## Early-maturity seed metabolites of a high-protein, low-oil soybean substitution line versus Suinong14

This substitution line carries a segment of wild soybean (ZYD00006) genome in the background of the cultivar Suinong14, and was selected for high seed protein and low oil. Developing seeds of both genotypes were collected at the early maturity stage, 70 days, and analysed by untargeted liquid chromatography–mass spectrometry in negative ion mode.

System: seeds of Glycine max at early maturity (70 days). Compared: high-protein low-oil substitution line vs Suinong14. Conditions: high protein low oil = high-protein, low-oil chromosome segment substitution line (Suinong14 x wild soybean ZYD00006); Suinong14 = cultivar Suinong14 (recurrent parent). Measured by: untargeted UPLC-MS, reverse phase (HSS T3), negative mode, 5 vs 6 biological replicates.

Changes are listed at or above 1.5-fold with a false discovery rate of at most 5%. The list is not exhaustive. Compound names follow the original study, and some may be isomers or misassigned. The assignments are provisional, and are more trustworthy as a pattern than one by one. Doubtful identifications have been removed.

Of 117 compounds tested, 4 were higher and 3 lower in “high protein low oil” than in “Suinong14”.

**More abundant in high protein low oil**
AMP	2.3x, 5/5 agree, q=0.03
4-Hydroxycinnamic acid	1.7x, 5/5 agree, q=0.03
Citrulline	1.5x, 5/5 agree, q=0.05
Glutamine	1.5x, 5/5 agree, q=0.03

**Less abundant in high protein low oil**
Kaempferol 3-O-rutinoside	13x, 5/5 agree, q=0.02
Raffinose	2.5x, 5/5 agree, q=0.004
12-OPDA	1.6x, 5/5 agree, q=0.03

Kaempferol 3-O-rutinoside, a flavonol glycoside, is the most strongly reduced compound in the line's developing seeds. Raffinose is also lower. AMP, glutamine and citrulline are modestly higher.